# Shoot metabolite levels in wild-type, BRL3-overexpressing and brassinosteroid-receptor quadruple-mutant Arabidopsis thaliana over six days of drought or watering

Soil-grown Arabidopsis thaliana plants were kept watered or had water withheld for up to six days, and shoots were sampled daily. Three genotypes were used. Col-0 is the wild type. BRL3ox overexpresses the vascular brassinosteroid receptor BRL3 as a GFP fusion. The quadruple mutant has reduced BRI1 function (weak bri1-301 allele) and lacks BRL1, BRL3 and the co-receptor BAK1. Polar metabolites were measured by GC-TOF-MS.

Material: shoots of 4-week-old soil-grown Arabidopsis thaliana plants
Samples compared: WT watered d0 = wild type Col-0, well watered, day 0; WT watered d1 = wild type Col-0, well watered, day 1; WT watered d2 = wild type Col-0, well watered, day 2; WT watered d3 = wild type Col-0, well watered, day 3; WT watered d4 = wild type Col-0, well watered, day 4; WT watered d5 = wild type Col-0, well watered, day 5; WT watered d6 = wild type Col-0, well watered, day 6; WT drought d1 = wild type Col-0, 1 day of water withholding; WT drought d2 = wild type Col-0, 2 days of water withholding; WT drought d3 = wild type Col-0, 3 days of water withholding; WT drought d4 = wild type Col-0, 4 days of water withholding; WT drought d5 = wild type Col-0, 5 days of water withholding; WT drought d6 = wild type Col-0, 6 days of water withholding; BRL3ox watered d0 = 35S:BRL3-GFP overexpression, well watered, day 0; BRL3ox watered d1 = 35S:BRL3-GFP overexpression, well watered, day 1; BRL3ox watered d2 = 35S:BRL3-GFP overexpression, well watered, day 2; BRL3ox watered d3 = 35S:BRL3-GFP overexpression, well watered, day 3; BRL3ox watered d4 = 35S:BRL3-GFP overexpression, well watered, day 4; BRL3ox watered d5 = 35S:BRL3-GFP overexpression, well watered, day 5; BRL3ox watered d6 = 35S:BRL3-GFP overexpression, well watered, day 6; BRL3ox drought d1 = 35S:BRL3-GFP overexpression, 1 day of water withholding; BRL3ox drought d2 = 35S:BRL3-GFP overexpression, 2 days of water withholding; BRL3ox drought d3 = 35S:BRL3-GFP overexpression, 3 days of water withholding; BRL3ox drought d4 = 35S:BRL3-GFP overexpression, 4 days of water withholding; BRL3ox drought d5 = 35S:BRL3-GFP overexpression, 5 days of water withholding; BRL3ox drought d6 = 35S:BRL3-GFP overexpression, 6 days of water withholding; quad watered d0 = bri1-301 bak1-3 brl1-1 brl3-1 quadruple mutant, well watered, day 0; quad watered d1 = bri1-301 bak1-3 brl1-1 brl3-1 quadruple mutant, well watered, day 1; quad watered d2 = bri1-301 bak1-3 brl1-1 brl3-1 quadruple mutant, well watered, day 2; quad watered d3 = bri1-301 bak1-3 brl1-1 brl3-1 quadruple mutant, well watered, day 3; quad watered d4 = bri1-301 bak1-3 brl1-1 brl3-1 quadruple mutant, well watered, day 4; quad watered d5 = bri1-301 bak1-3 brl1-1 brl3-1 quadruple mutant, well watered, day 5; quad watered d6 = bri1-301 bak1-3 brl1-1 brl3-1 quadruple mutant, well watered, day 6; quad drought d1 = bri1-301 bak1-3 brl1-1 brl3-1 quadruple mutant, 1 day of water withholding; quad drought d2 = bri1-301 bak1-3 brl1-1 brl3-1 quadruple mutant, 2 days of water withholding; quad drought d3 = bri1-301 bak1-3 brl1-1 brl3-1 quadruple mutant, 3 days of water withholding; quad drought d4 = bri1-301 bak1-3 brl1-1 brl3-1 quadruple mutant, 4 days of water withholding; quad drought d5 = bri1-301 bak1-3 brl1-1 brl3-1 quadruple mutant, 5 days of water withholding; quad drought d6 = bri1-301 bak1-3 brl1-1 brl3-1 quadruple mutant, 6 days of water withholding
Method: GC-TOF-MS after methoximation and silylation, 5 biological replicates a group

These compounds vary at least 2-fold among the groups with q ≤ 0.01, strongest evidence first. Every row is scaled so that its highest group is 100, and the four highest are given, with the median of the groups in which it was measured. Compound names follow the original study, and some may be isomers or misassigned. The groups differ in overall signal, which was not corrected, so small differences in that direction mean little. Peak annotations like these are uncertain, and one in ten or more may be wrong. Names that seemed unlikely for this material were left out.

Raffinose | BRL3ox drought d6 (100), WT drought d6 (87), BRL3ox drought d5 (77), WT drought d4 (36), median of 39 (1)
Glucose | BRL3ox drought d6 (100), WT drought d6 (86), BRL3ox drought d5 (66), WT drought d4 (45), median of 39 (8)
Proline | WT drought d6 (100), BRL3ox drought d5 (94), BRL3ox drought d6 (92), WT drought d4 (62), median of 39 (7)
Fructose | BRL3ox drought d6 (100), WT drought d6 (95), BRL3ox drought d5 (88), WT drought d4 (60), median of 39 (9)
Galactose | BRL3ox drought d6 (100), WT drought d6 (90), BRL3ox drought d5 (50), WT drought d4 (43), median of 39 (7)
Tryptophan | BRL3ox drought d6 (100), WT drought d6 (65), BRL3ox drought d5 (41), WT drought d4 (39), median of 39 (12)
Isoleucine | BRL3ox drought d6 (100), quad drought d6 (66), WT drought d6 (57), quad drought d4 (40), median of 39 (18)
Glutamine | BRL3ox watered d5 (100), BRL3ox drought d5 (68), BRL3ox drought d4 (66), WT watered d5 (61), median of 39 (32)
Leucine | BRL3ox drought d6 (100), quad drought d6 (68), WT drought d6 (56), quad drought d4 (40), median of 39 (19)
Spermidine | BRL3ox watered d5 (100), BRL3ox watered d2 (60), BRL3ox drought d4 (52), quad watered d6 (49), median of 39 (31)
4-Hydroxyproline | BRL3ox drought d6 (100), BRL3ox drought d5 (87), BRL3ox drought d4 (56), WT drought d6 (54), median of 39 (15)
Lysine | BRL3ox drought d6 (100), quad drought d6 (83), WT drought d6 (50), BRL3ox drought d5 (46), median of 39 (22)
beta-Alanine | quad drought d6 (100), BRL3ox drought d6 (89), quad drought d5 (78), quad drought d4 (73), median of 39 (33)
Isocitric acid | WT drought d4 (100), WT drought d6 (89), BRL3ox drought d5 (70), BRL3ox drought d6 (61), median of 39 (20)
Maltose | BRL3ox drought d5 (100), BRL3ox drought d6 (98), WT drought d6 (62), BRL3ox drought d4 (56), median of 39 (32)
Putrescine | WT watered d5 (100), quad watered d5 (90), BRL3ox watered d5 (89), quad drought d6 (85), median of 39 (34)
GABA | BRL3ox drought d6 (100), quad drought d6 (85), WT drought d6 (77), BRL3ox drought d5 (75), median of 39 (36)
Valine | BRL3ox drought d6 (100), quad drought d6 (83), WT drought d6 (70), quad watered d6 (70), median of 39 (36)
Sinapic acid | WT drought d6 (100), WT drought d4 (80), WT watered d5 (76), quad drought d6 (76), median of 39 (38)
Nicotinic acid | quad drought d6 (100), quad drought d5 (91), WT drought d6 (82), BRL3ox drought d6 (81), median of 39 (42)
Citramalic acid | WT drought d4 (100), quad drought d4 (87), WT drought d6 (85), quad watered d4 (74), median of 39 (30)
Galactinol | BRL3ox drought d6 (100), BRL3ox drought d5 (98), WT drought d4 (96), WT drought d6 (96), median of 39 (51)
Tyrosine | BRL3ox drought d6 (100), quad drought d6 (95), WT drought d6 (75), WT drought d4 (68), median of 39 (28)
Threonic acid | WT drought d4 (100), WT drought d3 (98), WT watered d4 (77), WT watered d3 (75), median of 39 (27)
Ascorbic acid | quad drought d5 (100), BRL3ox drought d6 (42), quad drought d6 (42), WT watered d5 (29), median of 39 (9)
Sucrose | WT drought d6 (100), BRL3ox drought d6 (97), BRL3ox drought d5 (84), BRL3ox watered d5 (74), median of 39 (32)
Ribulose 5-phosphate | WT drought d6 (100), WT drought d4 (87), BRL3ox drought d6 (78), BRL3ox drought d5 (75), median of 39 (31)
myo-Inositol | WT drought d6 (100), BRL3ox drought d6 (80), WT drought d4 (67), BRL3ox drought d5 (63), median of 39 (26)
Serine | BRL3ox drought d5 (100), BRL3ox drought d6 (93), BRL3ox watered d5 (76), WT watered d5 (71), median of 39 (36)
Glycine | WT watered d5 (100), BRL3ox watered d5 (98), BRL3ox watered d2 (61), BRL3ox drought d2 (40), median of 39 (20)
Dehydroascorbic acid | quad drought d6 (100), BRL3ox drought d6 (95), BRL3ox drought d5 (64), WT watered d5 (63), median of 39 (30)
Ornithine | quad watered d5 (100), quad watered d6 (99), WT watered d5 (67), BRL3ox watered d5 (65), median of 39 (22)
Fumaric acid | WT drought d6 (100), WT drought d4 (85), BRL3ox drought d6 (71), BRL3ox drought d5 (68), median of 39 (32)
Phosphate | quad drought d5 (100), quad watered d3 (95), BRL3ox watered d6 (88), quad watered d6 (84), median of 39 (30)
Aspartic acid | BRL3ox drought d2 (100), quad drought d5 (85), quad drought d4 (80), WT watered d5 (78), median of 39 (55)
Histidine | BRL3ox drought d6 (100), WT drought d6 (89), BRL3ox drought d5 (71), WT watered d5 (66), median of 39 (28)
Palmitic acid | quad drought d6 (100), quad watered d6 (100), WT watered d5 (95), BRL3ox drought d4 (93), median of 39 (22)
Erythronic acid | WT drought d6 (100), BRL3ox drought d6 (82), BRL3ox drought d5 (75), WT drought d4 (68), median of 39 (42)
Citric acid | quad drought d5 (100), quad watered d3 (68), quad watered d6 (34), quad drought d4 (34), median of 39 (16)
Ethanolamine | quad drought d5 (100), WT watered d5 (84), BRL3ox drought d4 (77), quad drought d6 (75), median of 39 (51)
Pyroglutamic acid | WT watered d5 (100), quad drought d5 (99), quad drought d4 (94), BRL3ox drought d6 (87), median of 39 (53)
Urea | BRL3ox watered d6 (100), quad watered d6 (87), quad drought d6 (79), quad drought d4 (65), median of 39 (42)
Arginine | WT watered d5 (100), quad watered d5 (96), quad watered d6 (91), BRL3ox watered d5 (88), median of 39 (42)
Stearic acid | quad drought d6 (100), BRL3ox watered d6 (96), quad watered d6 (96), BRL3ox drought d4 (92), median of 39 (27)
Glucose 6-phosphate | BRL3ox drought d2 (100), BRL3ox drought d5 (89), BRL3ox watered d5 (74), WT watered d5 (72), median of 39 (40)
2-Oxoglutaric acid | BRL3ox drought d2 (100), BRL3ox watered d5 (91), WT watered d5 (82), WT drought d6 (82), median of 39 (41)
Uracil | quad watered d5 (100), quad drought d4 (94), quad watered d6 (90), quad drought d5 (73), median of 39 (42)
Asparagine | WT drought d4 (100), WT drought d6 (95), BRL3ox drought d5 (73), WT watered d5 (69), median of 39 (23)
Glycolic acid | WT watered d5 (100), WT watered d6 (96), quad drought d6 (91), WT drought d6 (84), median of 39 (48)
Benzyl alcohol | BRL3ox watered d6 (100), WT drought d6 (93), WT watered d6 (85), quad watered d6 (84), median of 39 (61)

Raffinose, glucose, fructose, galactose and galactinol all peak in BRL3ox shoots after six days of drought; galactinol is the galactosyl donor for raffinose synthesis. Proline and sucrose peak in wild-type shoots at the same stage. Several amino acids and organic acids instead peak in watered day-5 samples, so day-to-day variation in the watered series deserves caution.